== Effect of erastin on metabolites of glucose-deprived human HSC-3 oral cancer cells ==

Human HSC-3 oral squamous carcinoma cells were held in glucose-free DMEM for 14 hours, with or without erastin, and whole-cell metabolites were profiled by untargeted GC-MS. Erastin inhibits system Xc-, the SLC7A11 (xCT)-containing antiporter that imports cystine in exchange for glutamate. Cystine is the main source of cysteine for glutathione synthesis, and blocking its import can trigger ferroptosis. In this study, however, system Xc- activity made glucose-deprived cells more likely to die, by consuming glutamate and exhausting NADPH.

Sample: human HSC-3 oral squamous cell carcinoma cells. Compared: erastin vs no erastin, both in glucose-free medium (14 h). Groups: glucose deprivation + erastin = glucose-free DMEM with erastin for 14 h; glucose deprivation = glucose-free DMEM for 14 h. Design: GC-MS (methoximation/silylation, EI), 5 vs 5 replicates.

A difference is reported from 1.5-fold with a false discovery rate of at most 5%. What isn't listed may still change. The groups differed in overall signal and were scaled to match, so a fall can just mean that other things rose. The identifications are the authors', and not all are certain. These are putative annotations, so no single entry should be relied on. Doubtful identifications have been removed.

Of 82 compounds compared, 2 were higher and 3 lower in “glucose deprivation + erastin” than in “glucose deprivation”.

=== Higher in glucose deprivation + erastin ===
molecule,fold,consistent_replicates
Pantothenic acid,2.1-fold,5/5
Aspartic acid,1.9-fold,5/5

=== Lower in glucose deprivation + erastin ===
name,fold,consistent_replicates
Cysteine,4.9-fold,5/5
Glucose 6-phosphate,2.4-fold,5/5
Fructose 6-phosphate,2.2-fold,5/5

Cysteine falls about five-fold with erastin, in line with blocked cystine import. Glucose 6-phosphate and fructose 6-phosphate are also lower, while pantothenic acid and aspartic acid are higher. Because both groups lack glucose, these differences reflect erastin acting on already starved cells.